## Plasma metabolites of mice on day 4 versus day 1 of pregnancy

Plasma was taken from pregnant outbred mice on day 1, the day of the vaginal plug, and on day 4, just before the blastocyst implants. By day 4 the mouse uterus becomes receptive under rising progesterone and a brief nidatory oestrogen surge. Metabolites were measured by gas chromatography–mass spectrometry after methyl chloroformate derivatization.

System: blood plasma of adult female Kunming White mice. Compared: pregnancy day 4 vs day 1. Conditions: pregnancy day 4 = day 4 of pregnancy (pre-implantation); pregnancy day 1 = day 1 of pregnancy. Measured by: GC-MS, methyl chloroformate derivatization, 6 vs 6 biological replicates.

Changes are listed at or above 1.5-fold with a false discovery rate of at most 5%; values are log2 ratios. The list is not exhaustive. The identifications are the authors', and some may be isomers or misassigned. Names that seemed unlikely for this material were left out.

Of 51 compounds compared, 1 was higher and none lower in “pregnancy day 4” than in “pregnancy day 1”.

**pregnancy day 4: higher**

| molecule | log2 fold change | consistent replicates |
| --- | --- | --- |
| Tyrosine | +1.1 | 6/6 |

Tyrosine passed the test, at about twice its day-1 level.